# Rabbit plasma metabolites 24 min after intravenous Nitroproston versus saline

Plasma was collected from rabbits 24 minutes after an ear-vein injection of Nitroproston (0.25 mg/kg) or saline and profiled by untargeted reverse-phase LC-MS. Nitroproston is an experimental drug for inflammatory and obstructive airway disease that carries prostaglandin E2 together with a nitric oxide-donating glyceryl dinitrate fragment. Prostaglandin E2 can drive glucocorticoid release through the pituitary-adrenal axis.

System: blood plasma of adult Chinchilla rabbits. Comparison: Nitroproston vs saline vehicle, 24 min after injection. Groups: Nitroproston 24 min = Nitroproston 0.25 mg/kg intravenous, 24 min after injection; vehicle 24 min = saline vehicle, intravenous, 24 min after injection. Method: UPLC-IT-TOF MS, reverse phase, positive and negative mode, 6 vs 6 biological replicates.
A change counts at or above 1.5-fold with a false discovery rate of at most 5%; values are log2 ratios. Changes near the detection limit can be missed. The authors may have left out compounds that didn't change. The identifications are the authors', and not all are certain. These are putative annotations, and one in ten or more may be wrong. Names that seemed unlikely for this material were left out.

Of 8 compounds compared, 2 were higher and 5 lower in “Nitroproston 24 min” than in “vehicle 24 min”.

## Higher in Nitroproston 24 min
Corticosterone: +4.9, 6/6 agree; 2-Aminoadipic acid: +3.2, 6/6 agree.

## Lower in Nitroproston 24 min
Ursodeoxycholic acid: -1.6, 5/5 agree; CAR 18:1: -1.1, 6/6 agree; 12-Ketodeoxycholic acid: -1.0, 6/6 agree; Xanthine: -0.9, 5/5 agree; Phytosphingosine: -0.8, 6/6 agree.

Corticosterone is the largest rise, at about 29-fold, followed by 2-aminoadipic acid, while ursodeoxycholic acid, oleoylcarnitine, 12-ketodeoxycholic acid, xanthine and phytosphingosine are modestly lower. The compounds are tentative annotations from a small preselected set.